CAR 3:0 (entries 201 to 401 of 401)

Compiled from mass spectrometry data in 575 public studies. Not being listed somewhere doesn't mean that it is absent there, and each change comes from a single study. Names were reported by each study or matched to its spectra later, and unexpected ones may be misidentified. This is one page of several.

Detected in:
- SW1990 cells (Homo sapiens) — 1 study
- pancreas (Homo sapiens) — 1 study
- Panc 10.05 cells (Homo sapiens) — 1 study
- ISE6 cells (Ixodes scapularis) — 1 study
- ISE6 cells (Ixodes scapularis with Anaplasma phagocytophilum) — 1 study
- ISE6 cells (Ixodes scapularis with Borrelia burgdorferi) — 1 study
- ISE6 cells (Ixodes scapularis with Rickettsia buchneri) — 1 study
- hemolymph plasma (Litopenaeus vannamei with Vibrio parahaemolyticus) — 1 study
- forewing (Lycorma delicatula) — 1 study
- anterior insular cortex (Macaca fascicularis) — 1 study
- parietal cortex (Macaca fascicularis) — 1 study
- primary visual cortex (Macaca fascicularis) — 1 study
- colon (Macaca fascicularis) — 1 study
- blood plasma (Macaca fascicularis with Plasmodium knowlesi) — 1 study
- bone marrow plasma (Macaca fascicularis with Plasmodium knowlesi) — 1 study
- blood plasma (Macaca mulatta with Plasmodium coatneyi) — 1 study
- bone marrow plasma (Macaca mulatta with Plasmodium knowlesi) — 1 study
- urine (Macaca mulatta with Plasmodium knowlesi) — 1 study
- hemolymph (Macrobrachium rosenbergii) — 1 study
- hepatopancreas (Macrobrachium rosenbergii) — 1 study
- intestinal contents (Micropterus salmoides) — 1 study
- acute myeloid leukemia cells (Mus musculus) — 1 study
- bone marrow-derived dendritic cells (Mus musculus) — 1 study
- duodenal contents (Mus musculus) — 1 study
- jejunal contents (Mus musculus) — 1 study
- ileal contents (Mus musculus) — 1 study
- feces (Mus musculus with Romboutsia ilealis) — 1 study
- lung (Mus musculus with Aspergillus fumigatus) — 1 study
- brown adipocytes (Mus musculus) — 1 study
- sperm (Mus musculus) — 1 study
- hematopoietic stem cells (Mus musculus) — 1 study
- blood (Mus musculus) — 1 study
- dorsal skin (Mus musculus) — 1 study
- B16 cells (Mus musculus) — 1 study
- C2C12 cells (Mus musculus) — 1 study
- oral squamous cell carcinoma (Mus musculus) — 1 study
- femur (Mus musculus) — 1 study
- group 2 innate lymphoid cells (Mus musculus) — 1 study
- hepatocellular carcinoma (Mus musculus) — 1 study
- Kupffer cells (Mus musculus) — 1 study
- jejunum (Mus musculus) — 1 study
- BV-2 cells (Mus musculus) — 1 study
- skin wound (Mus musculus) — 1 study
- 4T1 tumor (Mus musculus) — 1 study
- skin (Mus musculus) — 1 study
- MSIE cells (Mus musculus) — 1 study
- feces (Mus musculus with Saccharomyces boulardii) — 1 study
- MC3T3-E1 cells (Mus musculus) — 1 study
- liver tumor (Mus musculus) — 1 study
- CD4+ T cells (Mus musculus) — 1 study
- colorectal tumor (Mus musculus) — 1 study
- subcutaneous adipose tissue (Mus musculus) — 1 study
- gut contents (Mus musculus) — 1 study
- intestinal contents (Mus musculus with Escherichia coli) — 1 study
- stomach (Mus musculus) — 1 study
- kidney (Mus musculus) — 1 study
- heart ventricle (Mus musculus) — 1 study
- lens (Mus musculus) — 1 study
- lens fiber cells (Mus musculus) — 1 study
- epididymal white adipose tissue (Mus musculus) — 1 study
- skeletal muscle (Mus musculus) — 1 study
- visceral white adipose tissue (Mus musculus) — 1 study
- forebrain (Mus musculus with Toxoplasma gondii) — 1 study
- embryonic stem cells (Mus musculus) — 1 study
- prostate (Mus musculus) — 1 study
- fetal serum (Mus musculus) — 1 study
- entorhinal cortex (Mus musculus) — 1 study
- primary visual cortex (Mus musculus) — 1 study
- bone marrow-derived macrophages (Mus musculus) — 1 study
- macrophages (Mus musculus) — 1 study
- striatum (Mus musculus) — 1 study
- articular cartilage (Mus musculus) — 1 study
- bone marrow stromal cells (Mus musculus) — 1 study
- bone marrow monocytes (Mus musculus) — 1 study
- testis (Mus musculus) — 1 study
- post-larva (Mytilus edulis) — 1 study
- blood serum (Oreochromis niloticus) — 1 study
- abdominal aorta (Oryctolagus cuniculus) — 1 study
- blood plasma (Ovis aries) — 1 study
- colonic contents (Ovis aries) — 1 study
- feces (Ovis aries) — 1 study
- rumen contents (Ovis aries) — 1 study
- milk (Ovis aries) — 1 study
- cultured cells (Phaeodactylum tricornutum) — 1 study
- colon (Rattus norvegicus) — 1 study
- lung (Rattus norvegicus) — 1 study
- kidney (Rattus norvegicus) — 1 study
- myocardium (Rattus norvegicus) — 1 study
- intestinal contents (Rattus norvegicus) — 1 study
- urine (Rattus norvegicus) — 1 study
- INS-1 cells (Rattus norvegicus) — 1 study
- feces (Rattus norvegicus) — 1 study
- intestine (Seriola dumerili) — 1 study
- liver (Silurus meridionalis) — 1 study
- intestinal contents (Siniperca chuatsi) — 1 study
- cultured cells (Skeletonema marinoi) — 1 study
- immature Sertoli cells (Sus scrofa) — 1 study
- oocytes (Sus scrofa) — 1 study
- feces (Sus scrofa) — 1 study
- cecal content (Sus scrofa) — 1 study
- cervix (Sus scrofa) — 1 study
- endometrium (Sus scrofa) — 1 study
- jejunum (Sus scrofa) — 1 study
- placenta (Sus scrofa) — 1 study
- longissimus dorsi muscle (Sus scrofa) — 1 study
- liver (Sus scrofa) — 1 study
- ileum (Sus scrofa) — 1 study
- jejunal contents (Sus scrofa) — 1 study
- larva (Tenebrio molitor) — 1 study
- larva (Thitarodes xiaojinensis with Ophiocordyceps sinensis) — 1 study
- cultured cells (Trichosporon asahii) — 1 study
- semen (Tursiops truncatus) — 1 study
- seminal plasma (Tursiops truncatus) — 1 study
- supragingival dental plaque (microbial community with Homo sapiens) — 1 study

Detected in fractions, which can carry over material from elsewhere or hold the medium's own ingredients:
- duodenum, mucus (Camelus bactrianus) — 1 study
- urine, extracellular vesicles (Homo sapiens) — 1 study
- glioblastoma stem cells, culture medium (Homo sapiens) — 1 study
- glioblastoma stem cells, culture medium (Homo sapiens with Rattus norvegicus) — 1 study
- gastric cancer organoids, culture medium (Homo sapiens) — 1 study
- HepG2 cells, culture medium (Homo sapiens) — 1 study
- HCE-T cells, culture medium (Homo sapiens) — 1 study
- red blood cells, erythrocytes (Homo sapiens) — 1 study
- bone marrow, blood plasma (Macaca mulatta with Plasmodium knowlesi) — 1 study
- MSIE cells, culture medium (Mus musculus) — 1 study
- brain organoids, culture medium (Rattus norvegicus) — 1 study

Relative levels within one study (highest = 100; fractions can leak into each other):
- Camelus bactrianus: duodenum mucus 100, jejunum mucus 1, ileum mucus 1
- Homo sapiens: red blood cells 100, blood 66, blood plasma 16
- Homo sapiens: red blood cells 100, blood 71, blood plasma 19

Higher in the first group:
- Newcastle disease virus infection (MOI 3, 24 h) vs mock [human A549 lung carcinoma cells]: 2.6× (n=5)
- hepatocellular carcinoma vs healthy donors [human blood plasma]: 1.5× (n=35)
- spontaneously hypertensive rats vs Wistar-Kyoto rats [blood plasma of 40-week-old rats]: 2.6× (n=6)
- steroid-induced ONFH stage I/II vs healthy controls [blood plasma of adult humans]: 2.1× (n=10)
- steroid-induced ONFH stage III/IV vs healthy controls [blood plasma of adult humans]: 2.6× (n=19)
- traumatic ONFH stage I/II vs healthy controls [blood plasma of adult humans]: 2.1× (n=13)
- traumatic ONFH stage III/IV vs healthy controls [blood plasma of adult humans]: 2× (n=32)
- cholecystectomy vs sham operation, 6 weeks after surgery [serum of C57BL/6 mice]: 3.2× (n=6)
- forced-swimming fatigue vs normal control [serum of Sprague-Dawley rats]: 1.8× (n=3)
- end-stage renal disease vs healthy [blood serum of adults]: 6.8× (n=68)
- LPS (6 h) vs unstimulated [bone marrow-derived macrophages from male C57BL/6 mice, differentiated with L929-conditioned medium]: 2.4× (n=4)
- IFN-γ (overnight) vs unstimulated [bone marrow-derived macrophages from male C57BL/6 mice, differentiated with L929-conditioned medium]: 2.4× (n=4)
- stroke ipsilateral vs sham, 8 weeks [brain tissue (cortex, hippocampus and thalamus) of male C57BL/6J mice]: 1.6× (n=6)
- 80 µmol/L gadolinium (8 days) vs normal medium [Euglena gracilis cultured cells]: 6× (n=3)
- 60 PSU vs 35 PSU salinity (96 h) [cells of Phaeodactylum tricornutum CCMP 2561 cultures]: 2.3× (n=5)
- 50 PSU vs 35 PSU salinity (24 h) [cells of Skeletonema marinoi RCC 75 cultures]: 2.6× (n=5)
- fluconazole-resistant vs fluconazole-sensitive strain, both untreated [Trichosporon asahii yeast cells cultured in YPD medium]: 2.9× (n=6)
- definitive endoderm vs pluripotent stem cells, wild type [definitive endoderm cells differentiated from human pluripotent stem cells vs human pluripotent stem cells]: 1.8× (n=8)
- DSS-induced colitis vs untreated control [feces of adult C57BL/6J mice]: 7.9× (n=8)
- inflammatory bowel disease vs healthy controls [human feces]: 2.2× (n=43)
- NAT16 overexpression vs mock, in wild-type cells [human HAP1 cells]: 1.8× (n=5)
- 3-bromopyruvate (2 h) vs water vehicle [human Hep-G2 hepatoblastoma cells]: 2.4× (n=4)
- FCCP (2 h) vs DMSO vehicle [human Hep-G2 hepatoblastoma cells]: 1.5× (n=4)
- simvastatin (2 h) vs DMSO vehicle [human Hep-G2 hepatoblastoma cells]: 1.9× (n=4)
- Semen Cuscutae flavonoids 120 mg/kg daily vs saline, both under chronic unpredictable mild stress [hippocampus of male C57BL/6J mice]: 1.7× (n=6)
- CHML knockout vs parental [human Huh7 hepatocellular carcinoma cells]: 2.4× (n=6)
- postnatal day 3 vs embryonic day 18 [lenses of wild-type C57BL/6J mice]: 1.7× (n=4)
- high-fat diet vs control diet (17 weeks), Klb floxed mice [liver of mice]: 3.7× (n=6)
- LPS-induced acute lung injury vs PBS [lung tissue of mice]: 1.9× (n=10)
- chronic venous ulcer edge vs unwounded skin [skin biopsies from the lower leg of older human adults]: 3.6× (n=9)
- dry eye disease vs healthy [human tear fluid collected on Schirmer strips]: 1.7× (n=3)
- refed with glucose (1 h) vs fasted, after 7 days of high sugar diet [bodies (thorax and abdomen) of adult male Drosophila melanogaster (w1118CS)]: 4.1× (n=5)
- high sugar diet (7 days) vs control diet, both refed with glucose [bodies (thorax and abdomen) of adult male Drosophila melanogaster (w1118CS)]: 1.6× (n=5)

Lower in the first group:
- influenza A H1N1 (WSN) infection vs mock [human A549 lung adenocarcinoma cells]: 2.5× (n=6)
- monocrotaline-induced PAH vs solvent control [blood plasma of rats]: 2× (n=6)
- high-fat high-fructose diet vs basal diet (10 weeks) [blood plasma of male Sprague-Dawley rats]: 2.1× (n=6)
- transplant recipients at acute GVHD onset vs healthy sibling donors [human EDTA blood plasma from adults in HLA-identical sibling stem cell transplant pairs]: 1.5× (n=26)
- high-fat diet vs normal diet, both with LPS [blood serum of LPS-treated mice]: 3.1× (n=6)
- antibiotics vs control [serum of mice]: 1.5× (n=4)
- intratracheal LPS (8 h) vs saline [serum of male C57BL/6 mice]: 2.2× (n=5)
- oxymatrine 160 mg/kg (8 weeks) vs untreated, both on high-fat diet [serum of Sprague-Dawley rats]: 2.6× (n=6)
- calorie restriction (fasted overnight) vs ad libitum feeding (not fasted) [blood serum of 87-week-old female C57BL/6J mice]: 1.6× (n=8)
- embryonic day 19.5 vs 15.5 [brain of mouse embryos in late gestation]: 1.6× (n=6)
- 200 µM resveratrol (4 h) vs untreated [myotubes differentiated in culture from mouse C2C12 myoblasts]: 2× (n=3)
- LPS+OVA airway inflammation vs PBS control, females [caecal contents of juvenile BALB/c mice]: 2× (n=5)
- Pkm2 knockout (4-hydroxytamoxifen-induced Cre-ER) vs wild type [immortalized mouse embryonic fibroblasts (Pkm2 floxed, Cre-ER)]: 1.7× (n=4)
- high-fat diet vs standard diet, wild type [epididymal white adipose tissue of adult male C57BL/6J mice]: 1.7× (n=5)
- non-absorbable antibiotics vs saline, both after total lung irradiation [feces of mice]: 2.3× (n=6)
- myocardial ischemia-reperfusion (infarct border zone) vs sham [left ventricular myocardium of male C57BL/6J mice]: 4.7× (n=8)
- high-fat diet vs chow, wild type at 10 months [heart ventricle tissue of mice]: 2.1× (n=6)
- high-fat diet vs chow, ob/ob at 2 months [heart ventricle tissue of mice]: 1.8× (n=10)
- phenanthrene-9,10-dione (2 h) vs DMSO vehicle [human Hep-G2 hepatoblastoma cells]: 3.8× (n=4)
- mevastatin (2 h) vs DMSO vehicle [human Hep-G2 hepatoblastoma cells]: 1.7× (n=4)
- 72 h vs 0 h of medium conditioning by cells [culture medium of human HepG2 cells]: 2.7× (n=3, technical repeats)
- podophyllotoxin (20 mg/kg/day) vs control [kidney of Sprague-Dawley rats]: 3.2× (n=7)
- high-fat high-sucrose diet vs chow, both with NaCl water, 8 months old [liver left lateral lobe of male C57BL/6J mice]: 1.9× (n=8)
- complete medium vs medium lacking all essential amino acids (6 h) [primary mammary epithelial cells of dairy cows expanded in culture]: 1.7× (n=6)
- FACS sorting vs directly pelleted [thioglycollate-elicited peritoneal macrophages of 12-week-old C57BL/6 mice]: 2.5× (n=5)
- Hi-MYC vs wild type, both on control diet [dorsolateral prostate lobes of 24-week-old FVB mice]: 1.9× (n=6)
- oligomycin (1 µM overnight) vs untreated, wild type [human Ramos Burkitt lymphoma cells]: 3.7× (n=4)
- oligomycin (1 µM overnight) vs untreated, BCR knockout [human Ramos Burkitt lymphoma cells]: 4.1× (n=4)
- BCR knockout vs wild type, both with oligomycin (1 µM overnight) [human Ramos Burkitt lymphoma cells]: 2× (n=4)
- DMXAA (16 h) vs unstimulated [mouse RAW 264.7 macrophage cells]: 2.5× (n=3)
- Lactobacillus crispatus transwell co-culture (48 h) vs no bacteria [human SiHa cervical cancer cells]: 1.7× (n=8)
- high-fat diet vs standard diet, NQO1 transgenic [visceral white adipose tissue of adult male C57BL/6J mice]: 2.2× (n=5)

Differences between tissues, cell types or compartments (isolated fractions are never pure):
- plasma vs whole blood [Homo sapiens]: 3.1× lower (n=4)
- colonic vs duodenal contents, control mice [Mus musculus]: 4.3× higher (n=6)
- ileal vs duodenal Peyer's patches [Camelus bactrianus mucus]: 110× lower (n=6)
- jejunal vs duodenal Peyer's patches [Camelus bactrianus mucus]: 100× lower (n=6)
- liver vs dorsal skin, both after ethanol alone [Mus musculus]: 3.5× higher (n=3)
- red blood cells vs plasma, after 10 h fasting [Homo sapiens]: 6.2× higher (n=4)
- red blood cells vs plasma [Homo sapiens]: 4.4× higher (n=3)
- red blood cell fraction vs plasma [Homo sapiens]: 3.5× higher (n=4)